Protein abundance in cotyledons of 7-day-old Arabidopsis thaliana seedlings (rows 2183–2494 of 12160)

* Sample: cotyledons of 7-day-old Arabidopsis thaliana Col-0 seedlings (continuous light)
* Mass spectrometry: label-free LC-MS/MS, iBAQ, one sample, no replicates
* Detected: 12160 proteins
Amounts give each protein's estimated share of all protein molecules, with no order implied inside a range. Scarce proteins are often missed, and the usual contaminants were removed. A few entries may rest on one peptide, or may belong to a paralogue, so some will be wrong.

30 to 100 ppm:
* AAE15, Long-chain-fatty-acid--[acyl-carrier-protein] ligase AEE15, chloroplastic
* ABCF3, ABC transporter F family member 3
* ACBP4, Acyl-CoA-binding domain-containing protein 4
* ACC1, Acetyl-CoA carboxylase 1
* AGAL2, Alpha-galactosidase 2
* AHA2, ATPase 2, plasma membrane-type
* ALDH3I1, Aldehyde dehydrogenase family 3 member I1, chloroplastic
* ALDH7B4, Aldehyde dehydrogenase family 7 member B4
* ALPHAC-AD, AP-2 complex subunit alpha-2
* ANN1, Annexin D1
* AOC1, Allene oxide cyclase 1, chloroplastic
* AOC4, Allene oxide cyclase 4, chloroplastic
* AP1M2, AP-1 complex subunit mu-2
* ARA1, L-arabinokinase
* ARASP2, Probable membrane metalloprotease ARASP2, chloroplastic
* ARP4, Actin-related protein 4
* ASA1, Anthranilate synthase alpha subunit 1, chloroplastic
* ASA2, Anthranilate synthase alpha subunit 2, chloroplastic
* At1g02475, Polyketide cyclase/dehydrase and lipid transport superfamily protein
* At1g04430, Probable methyltransferase PMT8
* At1g06550, 3-hydroxyisobutyryl-CoA hydrolase-like protein 5
* At1g07700, Thioredoxin-like 4, chloroplastic
* At1g09490, NAD-dependent epimerase/dehydratase domain-containing protein
* At1g09740, (thale cress) hypothetical protein
* At1g10310, NADPH-dependent pterin aldehyde reductase
* At1g13820, Alpha/beta-Hydrolases superfamily protein
* At1g18270, Ketose-bisphosphate aldolase class-II family protein
* At1g21900, Transmembrane emp24 domain-containing protein p24delta5
* At1g28140, F3H9.20 protein
* At1g28660, GDSL esterase/lipase At1g28660
* At1g30910, MOSC domain-containing protein
* At1g33811, GDSL esterase/lipase At1g33811
* AT1G51805
* At1g52600, Signal peptidase complex catalytic subunit SEC11
* At1g54220, Dihydrolipoyllysine-residue acetyltransferase component 3 of pyruvate dehydrogenase complex, mitochondrial
* At1g54690, Probable histone H2AXb
* At1g56000, FAD/NAD(P)-binding oxidoreductase family protein
* At1g63610, Uncharacterized protein
* At1g64710, Alcohol dehydrogenase-like 4
* At1g64760, Glucan endo-1,3-beta-glucosidase 8
* At1g69460, Transmembrane emp24 domain-containing protein p24delta10
* At1g75460, ATP-dependent protease La (LON) domain protein
* At1g75680, Endoglucanase 10
* At1g77670, At1g77670
* At1g78140, Uncharacterized methyltransferase At1g78140, chloroplastic
* At2g01870, At2g01870
* At2g14880, DM2 domain-containing protein
* At2g17972, Expressed protein
* At2g21385, Uncharacterized protein
* At2g21390, Coatomer subunit alpha-2
* At2g32500, At2g32500
* At2g34040, Apoptosis inhibitory protein 5 (API5)
* At2g35450, Uncharacterized protein At2g35450
* At2g41950, At2g41950/T6D20.26
* At2g42770, Expressed protein
* At3g02900, Low-density receptor-like protein
* At3g03150, (thale cress) hypothetical protein
* At3g07010, Probable pectate lyase 8
* At3g09580, (thale cress) hypothetical protein
* At3g12080, Uncharacterized protein At3g12080
* At3g12260, NADH dehydrogenase [ubiquinone] 1 alpha subcomplex subunit 6
* At3g13860, Chaperonin CPN60-like 2, mitochondrial
* At3g19000, 2-oxoglutarate (2OG) and Fe(II)-dependent oxygenase superfamily protein
* At3g27570, AT3g27570/MMJ24_12
* At3g28460, Methyltransferase
* At3g44330, Nicalin
* At3g50790, Putative LEA protein
* At3g52990, Pyruvate kinase
* At3g53180, Nodulin / glutamate-ammonia ligase-like protein
* At3g60440, Phosphoglycerate mutase family protein
* At3g61260, Uncharacterized protein At3g61260
* At4g00165, Putative lipid-binding protein At4g00165
* At4g12980, Cytochrome b561 and DOMON domain-containing protein At4g12980
* AT4G17720
* At4g18596, Pollen-specific protein-like At4g18596
* AT4G23820
* At4g26860, Pyridoxal phosphate homeostasis protein
* At4g31790, Probable diphthine methyl ester synthase
* At4g33500, Probable protein phosphatase 2C 62
* At4g36530, AT4G36530 protein
* At5g02940, Putative ion channel POLLUX-like 1
* At5g03430, FAD synthase
* At5g03900, Uncharacterized protein At5g03900, chloroplastic
* At5g04440, (thale cress) hypothetical protein
* At5g08160, non-specific serine/threonine protein kinase
* AT5G08570
* At5g10730, NAD(P)-binding domain-containing protein
* At5g11680, Classical AGP protein
* At5g14120, (thale cress) hypothetical protein
* AT5G15802
* At5g16590, Probable inactive receptor kinase At5g16590
* AT5G19290
* At5g19485, Translation initiation factor eIF2B subunit gamma
* At5g19860, Uncharacterized protein
* At5g21105, L-ascorbate oxidase
* At5g22200, Late embryogenesis abundant (LEA) hydroxyproline-rich glycoprotein family
* At5g22580, Stress-response A/B barrel domain-containing protein At5g22580
* At5g22880, Histone H2B.10
* At5g23890, AT5G23890 protein
* At5g27390, PsbP C-terminal domain-containing protein
* At5g27450, Mevalonate kinase
* At5g39080, Uncharacterized protein
* At5g39410, Probable mitochondrial saccharopine dehydrogenase-like oxidoreductase At5g39410
* At5g42770, (thale cress) hypothetical protein
* At5g45170, Haloacid dehalogenase-like hydrolase (HAD) superfamily protein
* At5g46420, Uncharacterized protein At5g46420
* At5g46580, Pentatricopeptide repeat-containing protein At5g46580, chloroplastic
* At5g47890, NADH dehydrogenase [ubiquinone] 1 alpha subcomplex subunit 2
* At5g52420, DUF7733 domain-containing protein
* At5g52950, LIM domain protein
* At5g54750, Trafficking protein particle complex subunit
* At5g57170, L-dopachrome isomerase
* At5g63180, Probable pectate lyase 22
* AT5G63620
* At5g66420, AT5g66420/K1F13_7
* ATARFC1
* ATTI6, Defensin-like protein 197
* BCAT5, Branched-chain-amino-acid aminotransferase 5, chloroplastic
* BGAL1, Beta-galactosidase 1
* BGAL10, Beta-galactosidase 10
* BGAL2, Beta-galactosidase 2
* BGLU42, Beta-glucosidase 42
* BIP1, Heat shock 70 kDa protein BIP1
* BRN1, RNA-binding protein BRN1
* BSK1, Serine/threonine-protein kinase BSK1
* BSL1, Serine/threonine-protein phosphatase BSL1
* BXL4, Beta-D-xylosidase 4
* CB5-A, Cytochrome b5 isoform A
* CBF5, H/ACA ribonucleoprotein complex subunit 4
* CCaP1, Cytosolic calcium-binding protein 1
* CCB3, Protein COFACTOR ASSEMBLY OF COMPLEX C SUBUNIT B CCB3, chloroplastic
* CDC25, Dual specificity phosphatase Cdc25
* CDI, Protein CDI
* CDKA-1, Cyclin-dependent kinase A-1
* CHY1, 3-hydroxyisobutyryl-CoA hydrolase 1
* CIPK26, CBL-interacting serine/threonine-protein kinase 26
* CLC-A, Chloride channel protein CLC-a
* CLO, 110 kDa U5 small nuclear ribonucleoprotein component CLO
* CLPF, Clp protease adapter protein ClpF, chloroplastic
* CML20, Probable calcium-binding protein CML20
* CRTISO, Prolycopene isomerase, chloroplastic
* CSD1, Superoxide dismutase [Cu-Zn] 1
* CSN3, COP9 signalosome complex subunit 3
* CURT1D, Protein CURVATURE THYLAKOID 1D, chloroplastic
* CYB561A, Transmembrane ascorbate ferrireductase 1
* CYCLASE1, Cyclase-like protein 1
* CYP18-2, Peptidyl-prolyl cis-trans isomerase CYP18-2
* CYSD1, Bifunctional L-3-cyanoalanine synthase/cysteine synthase D1
* CYTB5-B, Cytochrome b5 isoform B
* CYTB5-C, Cytochrome B5 isoform C
* D14, Strigolactone esterase D14
* DCP5, Protein decapping 5
* DDB1A, DNA damage-binding protein 1a
* DEK3, DEK domain-containing chromatin-associated protein 3
* DELTA-ADR, AP-3 complex subunit delta
* DJ1F, DJ-1 protein homolog F
* DRG3, Developmentally-regulated G-protein 3
* DRP1A, Phragmoplastin DRP1A
* DRP1C, Phragmoplastin DRP1C
* DRP1E, Phragmoplastin DRP1E
* DSK2A, Ubiquitin domain-containing protein DSK2a
* DWF5, 7-dehydrocholesterol reductase
* ECH2, Enoyl-CoA hydratase 2, peroxisomal
* ECR1, NEDD8-activating enzyme E1 catalytic subunit
* EGY1, Probable zinc metalloprotease EGY1, chloroplastic
* EIF2A, Eukaryotic translation initiation factor 2 subunit alpha
* ENO1, Enolase 1, chloroplastic
* ERD10, Dehydrin ERD10
* EXPA11, Expansin-A11
* FACT, Fatty alcohol:caffeoyl-CoA acyltransferase
* FIS1A, Mitochondrial fission 1 protein A
* FOLB2, Dihydroneopterin aldolase 2
* FOLD4, Bifunctional protein FolD 4, chloroplastic
* FTRA1, Ferredoxin-thioredoxin reductase subunit A1, chloroplastic
* FUC95A, Alpha-L-fucosidase 2
* G6PD2, Glucose-6-phosphate 1-dehydrogenase 2, chloroplastic
* GDH1, Glutamate dehydrogenase 1
* GER2, Putative GDP-L-fucose synthase 2
* GH3.15, Indole-3-acetic acid-amido synthetase GH3.15
* GLX2-4, Probable hydroxyacylglutathione hydrolase 2, chloroplastic
* GPP2, (DL)-glycerol-3-phosphatase 2
* GRXC1, Glutaredoxin-C1
* GRXS17, Monothiol glutaredoxin-S17
* HCAR, 7-hydroxymethyl chlorophyll a reductase, chloroplastic
* HDT1, Histone deacetylase HDT1
* HDT2, Histone deacetylase HDT2
* HEXO1, Beta-hexosaminidase 1
* HISN3, 1-(5-phosphoribosyl)-5-[(5-phosphoribosylamino)methylideneamino] imidazole-4-carboxamide isomerase HISN3, chloroplastic
* HMGS, Hydroxymethylglutaryl-CoA synthase
* HO1, Heme oxygenase 1, chloroplastic
* HPCA1, Leucine-rich repeat receptor protein kinase HPCA1
* HSP70-17, Heat shock 70 kDa protein 17
* ICS2, Isochorismate synthase 2, chloroplastic
* IDH6, Isocitrate dehydrogenase [NAD] catalytic subunit 6, mitochondrial
* IGPS, Indole-3-glycerol phosphate synthase, chloroplastic
* IMPDH, Inosine-5'-monophosphate dehydrogenase 1
* INVE, Alkaline/neutral invertase E, chloroplastic
* IPI:F1
* IPS3, Probable inositol 3-phosphate synthase isozyme 3
* ISU1, Iron-sulfur cluster assembly protein 1
* ITPK1, Inositol-tetrakisphosphate 1-kinase 1
* KTI5, Kunitz trypsin inhibitor 5
* LACS6, Long chain acyl-CoA synthetase 6, peroxisomal
* LAP3, Leucine aminopeptidase 3, chloroplastic
* LHB1B1
* LIP1, Lipoyl synthase, mitochondrial
* LPA1, Protein LOW PSII ACCUMULATION 1, chloroplastic
* LTO1, Thiol-disulfide oxidoreductase LTO1
* MAM3, Methylthioalkylmalate synthase 3, chloroplastic
* MAP1A, Methionine aminopeptidase 1A
* MBD10, Methyl-CpG-binding domain-containing protein 10
* MFL1, Protein MITOFERRINLIKE 1, chloroplastic
* MIC10, MICOS complex subunit MIC10
* MPK4, Mitogen-activated protein kinase 4
* MRL1, Pentatricopeptide repeat-containing protein MRL1, chloroplastic
* MSI4, WD-40 repeat-containing protein MSI4
* MTP12, Metal tolerance protein 12
* MURE, UDP-N-acetylmuramoyl-L-alanyl-D-glutamate--2,6-diaminopimelate ligase MurE homolog, chloroplastic
* NAP1;3, Nucleosome assembly protein 1;3
* NAS4, Probable nicotianamine synthase 4
* NBP35, Cytosolic Fe-S cluster assembly factor NBP35
* NCA1, Protein NCA1
* NFYB2, Nuclear transcription factor Y subunit B-2
* NIFU4, NifU-like protein 4, mitochondrial
* NQR
* NQR, NADPH:quinone oxidoreductase
* NSP3, Thiohydroximate-O-sulfate sulfur/sulfate-lyase (nitrile-forming) NSP3
* OEP64, Outer envelope protein 64, chloroplastic
* OEP80, Outer envelope protein 80, chloroplastic
* OPT3, Oligopeptide transporter 3
* ORLIKE, Protein ORANGE-LIKE, chloroplastic
* ORP3C, Oxysterol-binding protein-related protein 3C
* OST1A, Dolichyl-diphosphooligosaccharide--protein glycosyltransferase subunit 1A
* OST1B, Dolichyl-diphosphooligosaccharide--protein glycosyltransferase subunit 1B
* OST3B, Probable dolichyl-diphosphooligosaccharide--protein glycosyltransferase subunit 3B
* PABN1, Polyadenylate-binding protein 1
* PAE2, Proteasome subunit alpha type-5-B
* PAE3, Pectin acetylesterase 3
* PAP11, Probable plastid-lipid-associated protein 11, chloroplastic
* PAP12, Fe(3+)-Zn(2+) purple acid phosphatase 12
* PAS2, Very-long-chain (3R)-3-hydroxyacyl-CoA dehydratase PASTICCINO 2
* PAT, Bifunctional aspartate aminotransferase and glutamate/aspartate-prephenate aminotransferase
* PDLP3, Plasmodesmata-located protein 3
* PER42, Peroxidase 42
* PER47, Peroxidase 47
* PEX7, Peroxisome biogenesis protein 7
* PH1, Pleckstrin homology domain-containing protein 1
* PLDDELTA, Phospholipase D delta
* PP2A1, Serine/threonine-protein phosphatase PP2A-1 catalytic subunit
* PP2AA1, Serine/threonine-protein phosphatase 2A 65 kDa regulatory subunit A alpha isoform
* PP2AA2, Serine/threonine-protein phosphatase 2A 65 kDa regulatory subunit A beta isoform
* PRMT11, Protein arginine N-methyltransferase 1.1
* PRMT13, Probable histone-arginine methyltransferase 1.3
* PRP19A, Pre-mRNA-processing factor 19 homolog 1
* PRS5, Ribose-phosphate pyrophosphokinase 5, chloroplastic
* PSL4, Glucosidase 2 subunit beta
* PTAC10, Protein PLASTID TRANSCRIPTIONALLY ACTIVE 10
* PTAC6, PLASTID TRANSCRIPTIONALLY ACTIVE protein 6, chloroplastic
* PUR5, Phosphoribosylformylglycinamidine cyclo-ligase, chloroplastic
* PUX4, Plant UBX domain-containing protein 4
* PVA11, Vesicle-associated protein 1-1
* PYD3, Beta-ureidopropionase
* RABA4A, Ras-related protein RABA4a
* RABG3C, Ras-related protein RABG3c
* RANGAP1, RAN GTPase-activating protein 1
* RER1B, Protein RER1B
* RPI4, Probable ribose-5-phosphate isomerase 4, chloroplastic
* RPL18AD, Large ribosomal subunit protein eL20w
* RPL21M, Large ribosomal subunit protein bL21m
* RPL27C, Large ribosomal subunit protein eL27x
* RPL36AA, Large ribosomal subunit protein eL42z/eL42y
* rpoB, DNA-directed RNA polymerase subunit beta
* RPS3C, Small ribosomal subunit protein uS3x
* RPS9M, Small ribosomal subunit protein uS9m
* SDR, Tropinone reductase homolog At2g29360
* SEC8, Exocyst complex component SEC8
* SKP1B, SKP1-like protein 1B
* SOT17, Cytosolic sulfotransferase 17
* SRK2A, Serine/threonine-protein kinase SRK2A
* SS4, Probable starch synthase 4, chloroplastic/amyloplastic
* SSL12, Protein STRICTOSIDINE SYNTHASE-LIKE 12
* SUC2, Sucrose transport protein SUC2
* SUS1, Sucrose synthase 1
* TATB, Sec-independent protein translocase protein TATB, chloroplastic
* TATC, Sec-independent protein translocase protein TATC, chloroplastic
* TH1, Thiamine biosynthetic bifunctional enzyme TH1, chloroplastic
* THA2, Probable low-specificity L-threonine aldolase 2
* THIM, Hydroxyethylthiazole kinase
* TIC20-II, Protein TIC 20-II, chloroplastic
* TIC56, Protein TIC 56, chloroplastic
* TIF3D1, Eukaryotic translation initiation factor 3 subunit D
* TIM44-2, Mitochondrial import inner membrane translocase subunit TIM44-2
* TMN1, Transmembrane 9 superfamily member 1
* TPC1, Two pore calcium channel protein 1
* TPL, Protein TOPLESS
* TUBA1, Tubulin alpha-1 chain
* TUBB7, Tubulin beta-7 chain
* UBC13, Ubiquitin-conjugating enzyme E2 13
* UBC14, Ubiquitin-conjugating enzyme E2 14
* UBC30, Ubiquitin-conjugating enzyme E2 30
* UBC7, Ubiquitin-conjugating enzyme E2 7
* UGT73B1, UDP-glycosyltransferase 73B1
* UGT75B1, UDP-glycosyltransferase 75B1
* UGT75D1, UDP-glycosyltransferase 75D1
* UGT85A2, UDP-glycosyltransferase 85A2
* UREG, Urease accessory protein G
* VGDH2, Probable pectinesterase/pectinesterase inhibitor VGDH2
* VLN4, Villin-4
* VPS26B, Vacuolar protein sorting-associated protein 26B
* XK1, D-ribulose kinase
* YBEY, Endoribonuclease YBEY, chloroplastic
* Z-ISO, 15-cis-zeta-carotene isomerase, chloroplastic